# Ethylmalonic acid

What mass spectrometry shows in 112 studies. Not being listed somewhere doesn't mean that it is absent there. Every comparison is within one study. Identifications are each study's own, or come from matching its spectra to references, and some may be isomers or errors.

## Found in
blood plasma (Homo sapiens) | 17 studies
blood serum (Homo sapiens) | 10 studies
blood serum (Mus musculus) | 10 studies
feces (Mus musculus) | 8 studies
feces (Homo sapiens) | 7 studies
urine (Homo sapiens) | 5 studies
blood plasma (Mus musculus) | 4 studies
liver (Mus musculus) | 4 studies
cecal contents (Gallus gallus) | 3 studies
blood serum (Capra hircus) | 2 studies
head (Drosophila melanogaster) | 2 studies
breast milk (Homo sapiens) | 2 studies
colon (Mus musculus) | 2 studies
cecal contents (Mus musculus) | 2 studies
gastrocnemius muscle (Mus musculus) | 2 studies
quadriceps muscle (Mus musculus) | 2 studies
brain (Mus musculus) | 2 studies
seed (Amaranthus hypochondriacus) | 1 study
blood plasma (Bos taurus) | 1 study
milk (Bos taurus) | 1 study
blood serum (Bos taurus) | 1 study
ovary (Canis lupus familiaris) | 1 study
whole body (Drosophila melanogaster) | 1 study
feces (Felis catus) | 1 study
intestinal contents (Gallus gallus) | 1 study
feces (Gallus gallus) | 1 study
HEK293 cells (Homo sapiens) | 1 study
dried blood spot (Homo sapiens) | 1 study
synovial fluid (Homo sapiens) | 1 study
bronchial epithelial lining fluid (Homo sapiens) | 1 study
nasal lavage fluid (Homo sapiens) | 1 study
sputum (Homo sapiens) | 1 study
Ramos cells (Homo sapiens) | 1 study
PC-3M cells (Homo sapiens) | 1 study
skin (Homo sapiens) | 1 study
patient-derived xenograft tumor (Homo sapiens with Mus musculus) | 1 study
breast tumor (Homo sapiens) | 1 study
MCF-7 cells (Homo sapiens) | 1 study
MDA-MB-231 cells (Homo sapiens) | 1 study
glioblastoma xenograft (Homo sapiens with Mus musculus) | 1 study
pancreas (Homo sapiens) | 1 study
Panc 10.05 cells (Homo sapiens) | 1 study
seed (Medicago truncatula) | 1 study
colon contents (Mus musculus) | 1 study
jejunum (Mus musculus) | 1 study
intestinal contents (Mus musculus) | 1 study
feces (Mus musculus with Limosilactobacillus fermentum) | 1 study
lung (Mus musculus) | 1 study
colonic contents (Mus musculus) | 1 study
epididymal white adipose tissue (Mus musculus) | 1 study
skeletal muscle (Mus musculus) | 1 study
visceral white adipose tissue (Mus musculus) | 1 study
embryonic stem cells (Mus musculus) | 1 study
prostate (Mus musculus) | 1 study
placenta (Mus musculus) | 1 study
fetal serum (Mus musculus) | 1 study
cerebral cortex (Mus musculus) | 1 study
striatum (Mus musculus) | 1 study
heart (Mus musculus) | 1 study
grain (Oryza sativa) | 1 study
blood plasma (Ovis aries) | 1 study
longissimus dorsi muscle (Ovis aries) | 1 study
cecal content (Rattus norvegicus) | 1 study
blood serum (Rattus norvegicus) | 1 study
esophagus (Rattus norvegicus) | 1 study
urine (Rattus norvegicus) | 1 study
intestinal contents (Siniperca chuatsi) | 1 study
blood serum (Sus scrofa) | 1 study
heart (Sus scrofa) | 1 study
feces (Taeniopygia guttata) | 1 study
supragingival dental plaque (microbial community with Homo sapiens) | 1 study

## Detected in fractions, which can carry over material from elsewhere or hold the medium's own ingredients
MSIE cells, culture medium (Mus musculus) | 1 study

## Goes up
redeye mutant vs iso31 control, in heads of mixed-sex adult Drosophila melanogaster on the iso31 background: 1.9x (n=5)
KMT9α siRNA knockdown vs control siRNA (72 h), in human PC-3M prostate cancer cells: 2.7x (n=6)
high sugar diet (7 days) vs control diet, both refed with glucose, in bodies (thorax and abdomen) of adult male Drosophila melanogaster (w1118CS): 1.7x (n=5)

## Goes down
antibiotic treatment vs untreated, in feces of female C57BL/6J mice: 2.5x (n=8)
oligomycin (1 µM overnight) vs untreated, wild type, in human Ramos Burkitt lymphoma cells: 2.2x (n=4)
oligomycin (1 µM overnight) vs untreated, BCR knockout, in human Ramos Burkitt lymphoma cells: 3.9x (n=4)
BCR knockout vs wild type, both with oligomycin (1 µM overnight), in human Ramos Burkitt lymphoma cells: 3.3x (n=4)
refed with glucose (1 h) vs fasted, on control diet, in bodies (thorax and abdomen) of adult male Drosophila melanogaster (w1118CS): 5.7x (n=5)
refed with glucose (1 h) vs fasted, after 7 days of high sugar diet, in bodies (thorax and abdomen) of adult male Drosophila melanogaster (w1118CS): 2.4x (n=5)